## Metabolites in intestinal digesta of young female ICR mice after fecal microbiota transplantation from young donors

Young female ICR mice (6–8 weeks old) had their resident gut bacteria depleted with an oral antibiotic mix of bacitracin, neomycin and streptomycin over three days. They then received fecal suspensions from young donor mice by gavage on several days over the following two weeks. Intestinal digesta were then collected and profiled by untargeted reverse-phase LC-MS. These young-to-young recipients act as the young reference group in a study of how gut microbiota affect oocyte quality in aged females.

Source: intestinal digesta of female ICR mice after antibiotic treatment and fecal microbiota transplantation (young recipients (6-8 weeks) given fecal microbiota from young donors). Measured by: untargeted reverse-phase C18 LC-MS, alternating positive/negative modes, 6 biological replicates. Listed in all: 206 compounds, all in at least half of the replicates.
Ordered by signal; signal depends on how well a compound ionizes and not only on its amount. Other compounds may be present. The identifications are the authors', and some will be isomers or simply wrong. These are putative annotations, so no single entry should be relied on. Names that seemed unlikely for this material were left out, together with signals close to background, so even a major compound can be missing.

- Valine
- Arachidonic acid
- Nicotinic acid
- beta-Muricholic acid
- MG 18:1
- Docosahexaenoic acid
- Tryptophan
- Methionine
- Linoleic acid
- Glutamic acid
- Genistein
- Proline
- Oleic acid
- 5-Hydroxyindoleacetic acid
- Hypoxanthine
- Cholic acid
- Pyroglutamic acid
- Daidzein
- Dihomo-gamma-linolenic acid
- Lys-Val
- Lactic acid
- Malic acid
- Fructose
- Succinic acid
- Xanthine
- EPA
- Pantothenic acid
- Creatine
- Creatinine
- FA 22:4
- Leu-Pro
- N-Acetylglucosamine
- Docosapentaenoic acid
- Pipecolic acid
- Uracil
- N-Acetylgalactosamine
- N-Acetylmuramic acid
- 5-Aminopentanoic acid
- Arabinose
- Putrescine
- Taurine
- Choline
- MG 16:0
- Indole-3-acetic acid
- 2-Oxobutanoic acid
- Gly-Leu
- Citrulline
- N-Acetylglutamic acid
- Threonine
- 1,5-Anhydroglucitol
- Thymidine
- Aspartic acid
- Pyridoxamine
- N-Acetylproline
- Uridine
- beta-Alanine
- Spermidine
- Glutaric acid
- N-Acetylhistidine
- Benzoic acid
- Glu-Met
- N-Acetylasparagine
- Val-Pro
- Gluconic acid
- Anthranilic acid
- Deoxyuridine
- CAR 2:0
- N-Acetylmethionine
- N-Acetylalanine
- N8-Acetylspermidine
- Glu-Pro
- 12,13-DiHOME
- Guanine
- Azelaic acid
- Arginine
- Xanthurenic acid
- Uric acid
- 5'-Methylthioadenosine
- GABA
- Val-Ser
- Histamine
- Riboflavin
- Ala-Ser
- Taurocholic acid
- 4-Hydroxycinnamic acid
- Glucuronic acid
- Serine
- Gly-Phe
- Stearoyl ethanolamide
- Indolelactic acid
- Phenylpyruvic acid
- 1-Methylhistidine
- Leu-Val
- Pentadecanoic acid
- N-Acetylvaline
- Phenyllactic acid
- Sphingosine
- 11Z,14Z-Eicosadienoic acid
- 13-HODE
- N6-Methyllysine
- gamma-Glu-Tyr
- Ornithine
- gamma-Glu-Leu
- Ala-Pro
- Maltose
- Glu-Thr
- gamma-Glu-Glu
- Glutamine
- 9,10-DiHOME
- Histidine
- Glyceric acid
- Deoxycholic acid
- CAR 16:0
- N6,N6,N6-Trimethyllysine
- 3-Methylxanthine
- 9-HODE
- Glycitein
- FA 20:1
- Leu-Leu
- 4-Guanidinobutanoic acid
- Cholesterol
- N-Acetylleucine
- gamma-Glu-Gln
- Equol
- Cytidine
- N-Acetylphenylalanine
- Gln-Pro
- His-His
- Met-Ser
- Leu-Asn
- N-Acetylglutamine
- Tyr-Ala
- Indoleacrylic acid
- Met-Met
- N-Acetyltryptophan
- Leu-Gln
- 2-Methylcitric acid
- Indole
- FA 17:1
- 2-Oxoadipic acid
- Thr-Phe
- Xanthosine
- Hexadecanedioic acid
- Muramic acid
- Fructoselysine
- 4-Hydroxyphenylacetic acid
- N-Acetyltyrosine
- Tauroursodeoxycholic acid
- Urobilin
- LPA 18:1
- Glu-Gly
- N-Acetylornithine
- Glu-Ser
- Syringic acid
- His-Leu
- Sphinganine
- Myristic acid
- Bilirubin
- Biotin
- Pro-Met
- Gln-Ser
- Dihydrouridine
- CAR 12:0
- Met-Leu
- N2,N2-Dimethylguanosine
- N-Acetylarginine
- Ala-Tyr
- Kynurenine
- Arg-Leu
- Met-Asn
- Val-Met
- Gln-Gln
- Acetylglycine
- Gln-Phe
- Pro-Gln
- Allantoin
- gamma-Tocopherol
- Homovanillic acid
- Tyr-Phe
- Tyr-Gln
- Leu-Trp
- Ser-Asn
- Gly-Met
- Citric acid
- alpha-Tocopherol
- His-Tyr
- 1-Methyladenine
- Ala-Trp
- Trp-Phe
- Phenethylamine
- Met-Tyr
- Genistin
- Arg-Phe
- Protocatechuic acid
- Trp-Tyr
- Trp-Lys
- Hippuric acid
- Tyramine
- Phenylacetylglutamine
- Lithocholic acid
- Cinnamic acid
- Folic acid
- Taurolithocholic acid
- Met-Arg
- Ile-Cys
- Stercobilin

Amino acids such as valine, tryptophan and methionine rank near the top, together with polyunsaturated fatty acids (arachidonic, docosahexaenoic, linoleic) and the primary bile acids beta-muricholic acid, which is characteristic of rodents, and cholic acid. The soy isoflavones genistein and daidzein most likely come from the chow rather than from host metabolism. Bacterial cell-wall sugars such as N-acetylmuramic acid and bile-pigment breakdown products like stercobilin and urobilin reflect microbial activity in the gut contents.